Title: Metabolites annotated in adult male Drosophila melanogaster heads by positive-mode HILIC LC-MS

Adult male w1118 flies aged 3 or 30 days were briefly starved and then fed 13C-labelled glucose for up to 24 hours. Their heads were dissected, pooled and extracted for LC-MS. Names were assigned from MS/MS spectra of unlabelled samples, and no amounts are given.

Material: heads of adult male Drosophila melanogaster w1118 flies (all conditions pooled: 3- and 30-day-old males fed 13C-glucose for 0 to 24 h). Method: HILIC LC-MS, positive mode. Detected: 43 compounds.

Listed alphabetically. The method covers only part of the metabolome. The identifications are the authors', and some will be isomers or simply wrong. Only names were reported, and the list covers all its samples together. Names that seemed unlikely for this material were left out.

• 2-Aminobutyric acid
• 3-Hydroxykynurenine
• Adenine
• Adenosine
• Alanine
• AMP
• Arginine
• Aspartic acid
• Betaine
• Biopterin
• CAR 16:0
• CAR 2:0
• Carnitine
• CDP-choline
• Cytidine
• dAMP
• Deoxycytidine
• FAD
• GABA
• Glutamic acid
• Glutamine
• Glycerol 3-phosphate
• Guanosine
• Histamine
• Hypoxanthine
• Inosine
• Kynurenic acid
• Leucine
• Methionine
• Methionine sulfoxide
• N6,N6,N6-Trimethyllysine
• N6-Acetyllysine
• NAD+
• Nicotinic acid
• Pantothenic acid
• Phenylalanine
• Proline
• Pyroglutamic acid
• Riboflavin
• Taurine
• UDP-N-acetylglucosamine
• Uridine
• Urocanic acid

Several compounds typical of the fly head are annotated. Histamine is the photoreceptor neurotransmitter and GABA is a major inhibitory transmitter. 3-Hydroxykynurenine is an eye-pigment precursor and biopterin belongs to the pteridine pathway.